# Metabolites in jejunal contents of control chickens (negative-mode LC-MS)

Jejunal contents were collected from chickens that received no bacterial transplantation. They served as controls in a study of early-life transplantation of Ligilactobacillus, a gut lactic acid bacterium. Jejunal contents are a mix of partly digested feed, host secretions such as bile and shed epithelial cells, and the resident microbes. Metabolites were profiled by untargeted reverse-phase LC-MS/MS in negative ion mode.

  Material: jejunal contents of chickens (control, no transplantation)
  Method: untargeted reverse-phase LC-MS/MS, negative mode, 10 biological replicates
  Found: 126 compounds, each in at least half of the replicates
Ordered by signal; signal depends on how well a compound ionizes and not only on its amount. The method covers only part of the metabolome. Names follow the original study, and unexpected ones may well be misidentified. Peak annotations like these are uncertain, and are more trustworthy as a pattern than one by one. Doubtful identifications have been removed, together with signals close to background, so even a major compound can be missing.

LPE 18:0; LPE 18:1; LPE 18:2; LPE O-16:1; LPC 18:2; LPG 16:0; Xanthine; LPI 16:0; LPE 20:4; PG 18:1_18:2; Xanthosine; Uridine.
Malic acid; Ascorbic acid; Pantothenic acid; Met-Glu; LPE O-18:0; PG 18:2_18:2; Glutamic acid; LPC 18:1; FAD; LPE 22:6; LPG 18:1; Tryptophan.
Glu-Phe; LPE O-18:1; 9S,10R-DiHOME; Hypoxanthine; LPI 18:1; LPC 20:4; Glutathione disulfide; UMP; Docosahexaenoic acid; ADP; LPE 16:1; Glycerophosphoinositol.
Pseudouridine; LPE O-16:0; Docosapentaenoic acid; Inositol; Arginine; Glucose 6-phosphate; 3'-GMP; Guanosine; 3'-AMP; N-Acetylglucosamine 1-phosphate; Alanine; Gly-Glu.
Val-Glu; Sorbitol; 3-Hydroxybutyric acid; LPC 20:3; 3-Ureidopropionic acid; Leu-Glu; Deoxyguanosine; Azelaic acid; 3-Methyl-2-oxovaleric acid; Raffinose; 2-Hydroxyglutaric acid; N-Acetylglutamic acid.
Gln-Pro; EPA; Leu-Lys; gamma-Glu-Val; Ala-Ile; Thr-Phe; Gly-Hyp; Gln-Val; Gln-Leu; Leu-Ser; Val-Ile; Ala-Phe.
Phe-Gly; Trp-Asn; Gly-Asp; Ile-Leu; Gly-Gln; Ile-Val; gamma-Glu-Ile; Leu-Leu; 6-Oxopiperidine-2-carboxylic acid; Deoxyribose; Trp-Leu; 2-Oxoglutaric acid.
Tyr-Val; Gly-Lys; Thr-Tyr; Ala-Ser; 2-Hydroxy-3-methylbutyric acid; Phe-Thr; Gly-Ser; Tyr-Thr; Ile-Ser; Arg-Ile; Mevalonic acid; N-Acetyltryptophan.
Thr-Pro; Phenyllactic acid; Leu-Val; Trp-Asp; Trp-Pro; Gln-Ile; Leu-Met; Phe-Tyr; Phe-Leu; Gln-Trp; Pro-Asn; N-Acetylvaline.
Met-Tyr; Thr-Lys; Phe-Met; 2-Hydroxyisocaproic acid; Trp-Val; N-Acetylleucine; Tyr-Trp; 2-Hydroxy-3-methylpentanoic acid; Malonic acid; Asp-Phe; Gluconolactone; Trp-Tyr.
Pro-Tyr; N-Acetylproline; Xanthurenic acid; Gly-Arg; Tyr-Asn; Val-Ser.

Lysophosphatidylethanolamines lead the list, with LPE 18:0 the strongest signal, consistent with phospholipid digestion in the small intestine. Many dipeptides appear alongside free amino acids, reflecting ongoing protein breakdown. Purine degradation products such as xanthine, xanthosine and hypoxanthine are also prominent.